## Carnitine (entries 1 to 267 of 534)

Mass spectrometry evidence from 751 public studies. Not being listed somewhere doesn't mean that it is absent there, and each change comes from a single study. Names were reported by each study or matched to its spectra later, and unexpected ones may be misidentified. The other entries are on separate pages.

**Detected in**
blood serum (Homo sapiens)	53 studies
blood plasma (Homo sapiens)	53 studies
feces (Mus musculus)	47 studies
blood serum (Mus musculus)	47 studies
feces (Homo sapiens)	37 studies
liver (Mus musculus)	30 studies
blood serum (Rattus norvegicus)	19 studies
blood plasma (Mus musculus)	15 studies
urine (Homo sapiens)	12 studies
cecal contents (Mus musculus)	11 studies
brain (Mus musculus)	10 studies
heart (Mus musculus)	9 studies
colon contents (Mus musculus)	9 studies
blood (Homo sapiens)	8 studies
hippocampus (Mus musculus)	6 studies
colon (Mus musculus)	6 studies
blood plasma (Bos taurus)	5 studies
saliva (Homo sapiens)	5 studies
intestinal contents (Mus musculus)	5 studies
liver (Rattus norvegicus)	5 studies
blood serum (Sus scrofa)	5 studies
blood serum (Bos taurus)	4 studies
head (Drosophila melanogaster)	4 studies
cecal contents (Gallus gallus)	4 studies
blood serum (Ovis aries)	4 studies
blood plasma (Rattus norvegicus)	4 studies
rumen fluid (Bos taurus)	3 studies
milk (Bos taurus)	3 studies
HEK293 cells (Homo sapiens)	3 studies
HepG2 cells (Homo sapiens)	3 studies
MDA-MB-231 cells (Homo sapiens)	3 studies
breast milk (Homo sapiens)	3 studies
red blood cells (Homo sapiens)	3 studies
cerebral cortex (Mus musculus)	3 studies
gastrocnemius muscle (Mus musculus)	3 studies
bone marrow-derived macrophages (Mus musculus)	3 studies
blood plasma (Sus scrofa)	3 studies
feces (Sus scrofa)	3 studies
bloodstream form (Trypanosoma brucei)	3 studies
feces (Bos taurus)	2 studies
rectal contents (Bos taurus)	2 studies
blood serum (Capra hircus)	2 studies
intestinal contents (Cyprinus carpio)	2 studies
liver (Eleutheronema tetradactylum)	2 studies
hepatopancreas (Eriocheir sinensis)	2 studies
blood plasma (Gallus gallus)	2 studies
blood serum (Gallus gallus)	2 studies
colon (Homo sapiens)	2 studies
U2OS cells (Homo sapiens)	2 studies
dried blood spot (Homo sapiens)	2 studies
cerebrospinal fluid (Homo sapiens)	2 studies
AGS cells (Homo sapiens)	2 studies
sputum (Homo sapiens)	2 studies
THP-1 cells (Homo sapiens)	2 studies
cultured cells (Komagataella phaffii)	2 studies
intestinal contents (Larimichthys crocea)	2 studies
blood plasma (Macaca mulatta with Plasmodium knowlesi)	2 studies
bone marrow-derived dendritic cells (Mus musculus)	2 studies
lung (Mus musculus)	2 studies
skin (Mus musculus)	2 studies
testis (Mus musculus)	2 studies
placenta (Mus musculus)	2 studies
stomach (Mus musculus)	2 studies
tumor-associated macrophages (Mus musculus)	2 studies
heart left ventricle (Mus musculus)	2 studies
hepatocellular carcinoma (Mus musculus)	2 studies
RAW264.7 cells (Mus musculus)	2 studies
skeletal muscle (Mus musculus)	2 studies
kidney (Mus musculus)	2 studies
quadriceps muscle (Mus musculus)	2 studies
liver (Oncorhynchus mykiss)	2 studies
grain (Oryza sativa)	2 studies
rumen fluid (Ovis aries)	2 studies
esophagus (Rattus norvegicus)	2 studies
cecal contents (Rattus norvegicus)	2 studies
feces (Rattus norvegicus)	2 studies
cultured cells (Saccharomyces cerevisiae)	2 studies
cultured cells (Staphylococcus aureus)	2 studies
heart (Sus scrofa)	2 studies
immature Sertoli cells (Sus scrofa)	2 studies
biceps femoris muscle (Sus scrofa)	2 studies
coral fragment (Acropora digitifera)	1 study
intestinal contents (Acrossocheilus fasciatus)	1 study
salivary gland (Aedes aegypti)	1 study
skin (Ahaetulla prasina)	1 study
seed (Amaranthus caudatus)	1 study
jejunal contents (Anas platyrhynchos)	1 study
feces (Andrias davidianus)	1 study
whole body (Anopheles coluzzii with Plasmodium falciparum)	1 study
embryo (Anopheles gambiae)	1 study
hindgut (Apis mellifera)	1 study
abdomen (Apis mellifera)	1 study
hemolymph (Apis mellifera)	1 study
body wall (Apostichopus japonicus)	1 study
liver (Aquarana catesbeiana)	1 study
mycelium (Aspergillus fumigatus)	1 study
polyp (Aurelia coerulea)	1 study
polyp (Aurelia coerulea with Bacillus paramycoides)	1 study
fruiting body (Auricularia heimuer)	1 study
coelomic fluid (Azumapecten farreri)	1 study
brain (Bombus terrestris)	1 study
hemolymph (Bombus terrestris)	1 study
midgut (Bombyx mori)	1 study
whole larva (Bombyx mori)	1 study
rumen fluid (Bos grunniens)	1 study
liver (Bos grunniens)	1 study
milk (Bos grunniens)	1 study
jejunum (Bos grunniens)	1 study
jejunum (Bos grunniens with Escherichia coli)	1 study
jejunum (Bos grunniens with Escherichia coli with Pediococcus pentosaceus)	1 study
liver (Bos taurus)	1 study
rumen epithelium (Bos taurus)	1 study
jejunal contents (Bos taurus)	1 study
colostrum (Bos taurus)	1 study
mammary epithelial cells (Bos taurus)	1 study
milk (Bubalus bubalis)	1 study
whole organism (Caenorhabditis elegans)	1 study
copepodite (Calanus helgolandicus with Calanus finmarchicus)	1 study
milk (Camelus bactrianus)	1 study
cultured cells (Candida albicans)	1 study
ovary (Canis lupus familiaris)	1 study
blood serum (Canis lupus familiaris)	1 study
blood plasma (Canis lupus familiaris)	1 study
cerebrospinal fluid (Canis lupus familiaris)	1 study
blood plasma (Capra hircus)	1 study
semen (Capra hircus)	1 study
skeletal muscle (Capra hircus)	1 study
rumen fluid (Capra hircus)	1 study
testis (Capra hircus)	1 study
rectal contents (Capra hircus)	1 study
milk (Capra hircus)	1 study
feces (Capra hircus)	1 study
ovary (Capra hircus)	1 study
uterus (Capra hircus)	1 study
feces (Cervus elaphus)	1 study
antler tip mesenchyme (Cervus nippon)	1 study
cultured cells (Chaetoceros affinis)	1 study
seed (Chenopodium formosanum)	1 study
seed (Chenopodium quinoa)	1 study
cultured cells (Coscinodiscus granii)	1 study
cultured cells (Coscinodiscus granii with Lagenisma coscinodisci)	1 study
cultured cells (Coscinodiscus radiatus)	1 study
cultured cells (Coscinodiscus radiatus with Marinobacter sp. CS1)	1 study
cultured cells (Coscinodiscus radiatus with Mameliella sp. CS4)	1 study
sperm (Crassostrea gigas)	1 study
oocytes (Crassostrea gigas)	1 study
CHO cells (Cricetulus griseus)	1 study
hindgut (Cyprinus carpio)	1 study
hindgut (Cyprinus carpio with Aeromonas hydrophila)	1 study
mycelium (Cytospora chrysosperma)	1 study
larva (Danio rerio)	1 study
intestine (Danio rerio)	1 study
carcass (Drosophila melanogaster)	1 study
whole body (Drosophila melanogaster)	1 study
hemolymph (Drosophila melanogaster)	1 study
muscle (Drosophila melanogaster)	1 study
gut (Eisenia fetida)	1 study
brain (Eleutheronema tetradactylum)	1 study
intestine (Eleutheronema tetradactylum)	1 study
epidermis (Epinephelus fuscoguttatus x Epinephelus lanceolatus)	1 study
milk (Equus asinus)	1 study
blood plasma (Equus caballus)	1 study
milk (Equus caballus)	1 study
cultured cells (Euglena gracilis)	1 study
blood serum (Felis catus)	1 study
feces (Felis catus)	1 study
mycelium (Fusarium oxysporum)	1 study
lung (Gallus gallus)	1 study
lung (Gallus gallus with Avian orthoavulavirus 1)	1 study
blood plasma (Gallus gallus with Mycoplasma synoviae)	1 study
cecum (Gallus gallus)	1 study
jejunal contents (Gallus gallus)	1 study
feces (Gallus gallus)	1 study
subcutaneous adipose tissue (Gallus gallus domesticus)	1 study
tuber (Gastrodia elata with Heyndrickxia coagulans)	1 study
choanosome (Geodia barretti)	1 study
cultured cells (Gephyrocapsa oceanica)	1 study
mycelium (Glomerella cingulata)	1 study
cultured cells (Hannaella zeae)	1 study
HCT116 cells (Homo sapiens)	1 study
erythroblasts (Homo sapiens)	1 study
nasal cavity (Homo sapiens)	1 study
liver (Homo sapiens)	1 study
heart (Homo sapiens)	1 study
HONE-1 cells (Homo sapiens)	1 study
HL-60 cells (Homo sapiens)	1 study
MT-4 cells (Homo sapiens)	1 study
HAP1 cells (Homo sapiens)	1 study
colorectal tumor (Homo sapiens)	1 study
carotid atherosclerotic plaque (Homo sapiens)	1 study
NCI-H2452 cells (Homo sapiens)	1 study
NCI-H28 cells (Homo sapiens)	1 study
nasal lavage fluid (Homo sapiens)	1 study
vaginal secretion (Homo sapiens)	1 study
iPSC-derived neural cells (Homo sapiens)	1 study
vagina (Homo sapiens)	1 study
H1792 cells (Homo sapiens)	1 study
bronchoalveolar lavage fluid (Homo sapiens)	1 study
colostrum (Homo sapiens)	1 study
breast cancer cell lines (Homo sapiens)	1 study
HK-2 cells (Homo sapiens)	1 study
A549 cells (Homo sapiens)	1 study
stomach (Homo sapiens)	1 study
diabetic foot ulcer (Homo sapiens with Staphylococcus aureus)	1 study
THLE-2 cells (Homo sapiens)	1 study
NCI-H460 cells (Homo sapiens)	1 study
HEC-1-B cells (Homo sapiens)	1 study
RPTEC/TERT1 cells (Homo sapiens)	1 study
left atrial appendage (Homo sapiens)	1 study
monocytes (Homo sapiens)	1 study
CD14+ monocytes (Homo sapiens)	1 study
synovial fluid (Homo sapiens)	1 study
thrombus (Homo sapiens)	1 study
adipose tissue (Homo sapiens)	1 study
skin fibroblasts (Homo sapiens)	1 study
tear fluid (Homo sapiens)	1 study
seminal plasma (Homo sapiens)	1 study
platelets (Homo sapiens)	1 study
N/TERT-1 cells (Homo sapiens)	1 study
glioma cells (Homo sapiens)	1 study
pluripotent stem cells (Homo sapiens)	1 study
definitive endoderm (Homo sapiens)	1 study
kidney (Homo sapiens)	1 study
vitreous humor (Homo sapiens)	1 study
biliary organoids (Homo sapiens)	1 study
Hep3B cells (Homo sapiens)	1 study
podocytes (Homo sapiens)	1 study
SH-SY5Y cells (Homo sapiens)	1 study
gastric cancer cell lines (Homo sapiens)	1 study
AGS cells (Homo sapiens with Helicobacter pylori)	1 study
AGS cells (Homo sapiens with Helicobacter pylori with Latilactobacillus sakei)	1 study
corneal epithelial cells (Homo sapiens)	1 study
corneal epithelial cells (Homo sapiens with Panax notoginseng)	1 study
A2780/DDP cells (Homo sapiens)	1 study
breast (Homo sapiens)	1 study
bronchial epithelial lining fluid (Homo sapiens)	1 study
Ramos cells (Homo sapiens)	1 study
colorectal cancer organoids (Homo sapiens)	1 study
B cells (Homo sapiens)	1 study
B cells (Homo sapiens with Human gammaherpesvirus 4)	1 study
PC-3M cells (Homo sapiens)	1 study
ciPTEC cells (Homo sapiens)	1 study
sweat (Homo sapiens)	1 study
skin (Homo sapiens)	1 study
HEK293T cells (Homo sapiens)	1 study
patient-derived xenograft tumor (Homo sapiens with Mus musculus)	1 study
breast tumor (Homo sapiens)	1 study
meconium (Homo sapiens)	1 study
leukocytes (Homo sapiens)	1 study
HepaRG cells (Homo sapiens)	1 study
hepatocytes (Homo sapiens)	1 study
cerebrospinal fluid (Homo sapiens with Trypanosoma brucei)	1 study
blood plasma (Homo sapiens with Trypanosoma brucei)	1 study
oropharynx (Homo sapiens)	1 study
uterine fluid (Homo sapiens)	1 study
SCC13 cells (Homo sapiens)	1 study
semen (Homo sapiens)	1 study
MCF-7 cells (Homo sapiens)	1 study
ciPTEC-14.4 cells (Homo sapiens)	1 study
NCI-H295R cells (Homo sapiens)	1 study
activated T cells (Homo sapiens)	1 study
milk (Homo sapiens)	1 study
skeletal muscle (Homo sapiens)	1 study
glioblastoma xenograft (Homo sapiens with Mus musculus)	1 study
nasal mucus (Homo sapiens)	1 study
H9 embryonic stem cells (Homo sapiens)	1 study
regulatory T cells (Homo sapiens)	1 study